Lipid profiles of wild-type and cytokinin-signalling mutant Arabidopsis thaliana seedlings with and without 200 mM NaCl

Whole seedlings of Col-0 and of two triple mutants nearly defective in cytokinin signalling were compared. The ahp2 ahp3 ahp5 mutant lacks phosphotransfer relay proteins, and the arr1 arr10 arr12 mutant lacks type-B response regulator transcription factors. Ten-day-old seedlings were moved from sucrose MS agar to half-strength MS agar without sucrose, containing 0 or 200 mM NaCl, for 24 h. Lipids were profiled by reverse-phase LC-MS in positive mode.

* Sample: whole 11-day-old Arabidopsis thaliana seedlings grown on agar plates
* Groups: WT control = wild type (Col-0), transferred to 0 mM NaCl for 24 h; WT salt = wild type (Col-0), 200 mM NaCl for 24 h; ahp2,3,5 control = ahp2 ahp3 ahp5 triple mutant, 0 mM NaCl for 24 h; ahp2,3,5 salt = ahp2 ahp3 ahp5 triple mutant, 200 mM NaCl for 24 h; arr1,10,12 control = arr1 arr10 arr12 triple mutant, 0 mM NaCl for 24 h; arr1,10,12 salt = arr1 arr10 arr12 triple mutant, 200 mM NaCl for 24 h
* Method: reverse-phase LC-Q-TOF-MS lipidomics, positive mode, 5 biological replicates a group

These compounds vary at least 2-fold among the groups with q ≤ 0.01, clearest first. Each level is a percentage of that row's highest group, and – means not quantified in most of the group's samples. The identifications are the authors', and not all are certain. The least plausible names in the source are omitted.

Compound	WT control	WT salt	ahp2,3,5 control	ahp2,3,5 salt	arr1,10,12 control	arr1,10,12 salt
TG 52:7	10	30	44	79	31	100
TG 52:6	12	18	84	100	41	62
TG 52:5	18	24	87	100	50	75
TG 54:9	25	42	50	100	36	89
DGDG 36:4	37	34	100	67	62	54
TG 50:2	16	22	100	80	35	40
PC 34:6	57	100	27	73	33	81
TG 52:4	23	36	88	100	56	89
MGDG 34:4	100	53	64	37	64	41
TG 56:6	12	13	87	86	45	100
DGDG 36:2	32	21	100	54	38	24
TG 54:8	32	53	58	97	45	100
MGDG 34:5	100	62	69	45	70	46
SQDG 36:5	46	41	100	96	76	79
DG 34:1	100	67	70	40	67	35
PG 34:3	41	80	67	84	70	100
PC 34:5	66	100	44	70	48	77
PE 34:1	100	67	63	42	63	43
TG 54:7	36	57	57	82	46	100
Pheophorbide A	14	14	37	100	17	60
alpha-Tocopherol	39	57	88	100	73	81
PC 34:1	100	66	73	51	69	49
PC 36:3	100	49	68	46	67	51
LPC 16:0	28	30	38	71	33	100
TG 52:3	36	75	85	100	47	75
DG 36:2	100	55	95	49	95	50
TG 54:6	46	67	55	74	45	100
MGDG 34:1	88	100	76	47	66	49
MGDG 34:2	100	94	87	49	76	47
Decaprenol	77	100	62	58	56	46

Most triacylglycerols, especially polyunsaturated species, are highest in one of the two mutant groups. Several MGDG, DG, PC 34:1 and PE 34:1 species are highest in untreated wild type and lower after salt in every genotype. Pheophorbide a is a chlorophyll breakdown product.